Metabolites in articular cartilage of aged male mice, positive-ion LC-MS

Articular cartilage from 18-month-old wild-type male mice was analysed by untargeted reverse-phase LC-MS in positive-ion mode. These mice served as littermate controls for Parkin knockout animals. Parkin is an E3 ubiquitin ligase that regulates mitochondrial turnover and cellular energy metabolism. Contrary to Parkin's usual protective role, its ablation in this study shifted cartilage metabolism from oxidative phosphorylation toward glycolysis, lessened age-related osteoarthritis and raised lauroylcarnitine, which fell with age. Acylcarnitines, fatty acids esterified to carnitine for transport into mitochondria, are therefore of particular interest in this setting.

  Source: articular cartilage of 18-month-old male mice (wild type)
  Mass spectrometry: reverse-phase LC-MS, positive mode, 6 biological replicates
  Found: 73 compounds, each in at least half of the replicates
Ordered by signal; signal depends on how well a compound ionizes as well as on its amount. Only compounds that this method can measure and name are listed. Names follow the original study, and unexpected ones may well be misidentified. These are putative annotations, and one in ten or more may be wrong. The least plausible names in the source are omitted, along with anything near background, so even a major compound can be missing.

| rank | metabolite |
| --- | --- |
| 1 | LPC 18:0 |
| 2 | LPC 18:2 |
| 3 | LPC 20:4 |
| 4 | Creatine |
| 5 | MG 16:0 |
| 6 | LPE 18:0 |
| 7 | LPE 18:1 |
| 8 | Choline |
| 9 | Betaine |
| 10 | Glycerophosphocholine |
| 11 | Carnitine |
| 12 | LPE 20:4 |
| 13 | LPE 16:0 |
| 14 | CAR 16:0 |
| 15 | PC 16:0_16:1 |
| 16 | Taurine |
| 17 | LPC 22:6 |
| 18 | PC 16:0_16:0 |
| 19 | CAR 2:0 |
| 20 | LPE 22:6 |
| 21 | FA 20:4 |
| 22 | LPC 14:0 |
| 23 | LPC 15:0 |
| 24 | CAR 18:1 |
| 25 | Nicotinamide |
| 26 | Pyroglutamic acid |
| 27 | MG 18:1 |
| 28 | Proline |
| 29 | LPE 18:2 |
| 30 | CAR 18:0 |
| 31 | Inosine |
| 32 | CAR 14:0 |
| 33 | CAR 16:1 |
| 34 | FA 16:1 |
| 35 | Tryptophan |
| 36 | Glutamic acid |
| 37 | Isoleucine |
| 38 | Xanthine |
| 39 | CAR 4:0 |
| 40 | CAR 5:0 |
| 41 | Cytidine |
| 42 | Tyrosine |
| 43 | Vaccenic acid |
| 44 | Leu-Pro |
| 45 | Linoleic acid |
| 46 | Anserine |
| 47 | CAR 14:1 |
| 48 | CAR 6:0 |
| 49 | Palmitoylethanolamide |
| 50 | Guanosine |
| 51 | Methionine |
| 52 | CAR 12:0 |
| 53 | Histidine |
| 54 | Citrulline |
| 55 | CAR 3:0 |
| 56 | EPA |
| 57 | Arginine |
| 58 | Uridine |
| 59 | 3-Methylhistidine |
| 60 | Pipecolic acid |
| 61 | Adenine |
| 62 | Threonine |
| 63 | CAR 8:0 |
| 64 | Carnosine |
| 65 | Cer 18:1;O2/16:0 |
| 66 | CAR 10:0 |
| 67 | Phe-Pro |
| 68 | Cer 18:1;O2/18:0 |
| 69 | Uric acid |
| 70 | Valine |
| 71 | Riboflavin |
| 72 | Histamine |
| 73 | Spermine |

Lysophosphatidylcholines and lysophosphatidylethanolamines dominate the top of the list, together with creatine, choline, betaine, glycerophosphocholine and free carnitine. A series of acylcarnitines from acetyl (CAR 2:0) to long-chain species (CAR 16:0, CAR 18:0, CAR 18:1) is detected, and lauroylcarnitine (CAR 12:0) appears at a low level. The muscle-associated dipeptides anserine and carnosine and 3-methylhistidine are present at low levels, which may reflect adjacent tissue taken with the small joint samples.